**Stool metabolite changes between two samplings about three weeks apart in human infants in neonatal intensive care**

The same infants in a neonatal intensive care unit were sampled twice, on average 23 days apart (range 5–44 days). Each stool was flash-frozen at -80 °C and profiled by untargeted LC-MS/MS. Between the samplings the infants mature, their gut microbiota develops, and their feeding and medication can change.

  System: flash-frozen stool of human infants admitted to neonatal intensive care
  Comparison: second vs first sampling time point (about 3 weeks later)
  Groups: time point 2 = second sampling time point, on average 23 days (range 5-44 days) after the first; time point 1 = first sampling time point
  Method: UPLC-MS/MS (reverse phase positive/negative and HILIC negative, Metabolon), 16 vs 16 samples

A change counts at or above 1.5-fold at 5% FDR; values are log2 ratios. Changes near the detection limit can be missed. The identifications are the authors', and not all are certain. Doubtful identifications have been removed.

Of 681 compounds tested, 11 were higher and 28 lower in “time point 2” than in “time point 1”.

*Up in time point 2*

| metabolite | log2 fold change |
| --- | --- |
| Capric acid | +3.8 |
| 13-HODE or 9-HODE | +3.1 |
| 1,3-Propanediol | +2.9 |
| 2-Hydroxyisocaproic acid | +2.7 |
| CAR 12:0 | +2.7 |
| 2-Hydroxy-3-methylpentanoic acid | +2.4 |
| 2-Hydroxy-3-methylbutyric acid | +1.9 |
| N-Acetylisoleucine | +1.9 |
| FA 18:3 | +1.8 |
| Azelaic acid | +1.1 |
| Suberic acid | +1.1 |

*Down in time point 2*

| metabolite | log2 fold change |
| --- | --- |
| Gluconic acid | -5.5 |
| N-Acetyltyrosine | -5.2 |
| 21-Hydroxypregnanolone monosulfate | -5.1 |
| 2-Hydroxynervonic acid | -4.4 |
| 5alpha-Pregnane-3beta,20alpha-diol disulfate | -3.9 |
| 2-Hydroxybehenic acid | -3.8 |
| Taurohyocholic acid | -3.5 |
| N2,N2-Dimethylguanosine | -3.3 |
| Azithromycin | -3.0 |
| N-Acetylkynurenine | -2.5 |
| 21-Hydroxypregnenolone disulfate | -2.5 |
| PC P-16:0/16:0 | -2.4 |
| Taurolithocholic acid 3-sulfate | -2.2 |
| PI 18:0_20:4 | -2.1 |
| Androstenediol (3alpha,17alpha) monosulfate | -2.1 |
| Androstenediol (3beta,17beta) disulfate | -1.9 |
| PC 16:0_16:0 | -1.9 |
| Gulonic acid | -1.9 |
| Taurocholenate sulfate | -1.8 |
| 25-Hydroxycholesterol sulfate | -1.8 |
| Cholesterol | -1.6 |
| C-Glycosyltryptophan | -1.6 |
| N6-Carbamoylthreonyladenosine | -1.5 |
| PC 16:0_16:1 | -1.4 |
| Allantoin | -1.4 |
| Cystathionine | -1.3 |
| Cholesterol sulfate | -1.2 |
| 3-(3-Amino-3-carboxypropyl)uridine | -1.1 |

Several sulfated pregnane and androstane steroids fall. These steroids are characteristic of the newborn period, when the fetal zone of the adrenal gland is still active. Three 2-hydroxy acids derived from leucine, isoleucine and valine rise, which fits a maturing gut microbiota. Capric acid and the medium-chain dicarboxylic acids azelaic and suberic acid also rise. The antibiotic azithromycin falls, so part of the change reflects shifts in clinical care rather than development alone.